Metabolites annotated in human seminal plasma by positive-mode reverse-phase LC-MS

Seminal plasma was collected from men with oligoasthenospermia (reduced sperm number and motility) and from healthy men. It was analysed by untargeted liquid chromatography–mass spectrometry in positive ion mode. The list combines all donors and names the annotated compounds without giving amounts.

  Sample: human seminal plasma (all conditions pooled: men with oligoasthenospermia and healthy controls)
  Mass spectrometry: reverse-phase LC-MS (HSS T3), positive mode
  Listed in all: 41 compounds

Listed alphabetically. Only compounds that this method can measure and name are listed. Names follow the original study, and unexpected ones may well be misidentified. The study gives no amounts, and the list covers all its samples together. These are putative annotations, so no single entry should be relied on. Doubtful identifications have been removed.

2-Methylbutyrylcarnitine; 5'-Methylthioadenosine; Ala-Glu; Arginine; Betaine; Biliverdin; CAR 12:0; CAR 2:0; CAR 4:0; CAR 5:1; CAR 6:0; Cer 18:1;O2/16:0; gamma-Glu-Leu; gamma-Glu-Tyr; gamma-Glu-Val; Glycerophosphocholine; His-Leu; Leu-Leu; LPC 16:0; LPC 18:2; LPC 20:3; LPC 22:4; LPE 16:0; LPE 18:1; LPE 18:2.
LPE 20:4; N-Acetylhexosamine; N8-Acetylspermidine; Oleamide; Ornithine; Palmitoylethanolamide; PC 16:0_16:1; PC 16:0_18:2; PC 18:1_18:2; Phenylalanine; Pyroglutamic acid; SM 32:1;O2; Spermidine; Sphingosine; Tryptophan; Uracil.

The polyamine spermidine and its acetylated form N8-acetylspermidine were annotated; polyamines are characteristic constituents of semen. Short- and medium-chain acylcarnitines, gamma-glutamyl dipeptides and a range of lysophospholipids and phosphatidylcholines make up much of the rest. These are untargeted annotations, so individual lipid species assignments are tentative.